## Secondary metabolites in open flowers of Arabidopsis thaliana accession Col-0

Fully open first flowers were collected from greenhouse-grown plants of the reference accession Col-0, frozen immediately, extracted in aqueous methanol and profiled by reverse-phase liquid chromatography-mass spectrometry. The survey targets specialized metabolites typical of Arabidopsis flowers: methionine- and tryptophan-derived glucosinolates, flavonol glycosides built on kaempferol, quercetin and isorhamnetin, hydroxycinnamates and polyamine conjugates. Compounds were annotated using authentic standards, fragmentation spectra and flavonoid-pathway mutants.

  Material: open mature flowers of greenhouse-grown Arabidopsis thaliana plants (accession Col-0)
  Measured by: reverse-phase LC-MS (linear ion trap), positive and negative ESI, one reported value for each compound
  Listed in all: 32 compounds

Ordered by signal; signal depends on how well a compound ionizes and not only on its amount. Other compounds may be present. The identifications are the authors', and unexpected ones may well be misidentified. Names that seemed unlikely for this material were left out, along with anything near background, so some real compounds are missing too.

  Glucoraphanin
  Kaempferitrin
  Kaempferol 3-O-glucosyl-rhamnoside 7-O-rhamnoside
  8-Methylsulfinyloctyl glucosinolate
  Quercetin 3-O-glucoside-7-O-rhamnoside
  Quercetin 3,7-dirhamnoside
  Kaempferol 3-O-glucoside-7-O-rhamnoside
  Glucobrassicin
  Isorhamnetin-3-O-glucoside-7-O-rhamnoside
  Glucoiberin
  Isorhamnetin 3-O-rhamnoside 7-O-rhamnoside
  Kaempferol 3-O-glucosyl-glucoside
  Quercetin 3-O-arabinoside 7-O-rhamnoside
  Quercetin 3-O-glucosyl-rhamnoside 7-O-rhamnoside
  7-Methylsulfinylheptyl glucosinolate
  Quercetin 3-O-glucosyl-glucoside
  Glucoalyssin
  4-Methylthiobutyl glucosinolate
  Isorhamnetin 3-O-glucoside
  Isoquercitrin
  Glucohesperalin
  Kaempferol 3,7-diglucoside
  Quercitrin
  Astragalin
  Afzelin
  Quercetin 3,7-diglucoside
  Quercetin 3-O-glucosyl-glucoside 7-O-rhamnoside
  Neoglucobrassicin
  4-Methoxyglucobrassicin
  8-Methylthiooctyl glucosinolate
  Kaempferol 3-O-glucosyl-glucoside 7-O-rhamnoside
  7-Methylthioheptyl glucosinolate

The highest-ranked compounds include methylsulfinylalkyl glucosinolates, led by the four-carbon glucoraphanin, together with the flavonol 3,7-diglycosides, such as kaempferitrin, that are characteristic of Arabidopsis. The indolic glucosinolate glucobrassicin also ranks high, while its methoxylated derivatives are much lower. Peak areas depend on each compound's ionization efficiency, so the ranking between different compounds is only approximate.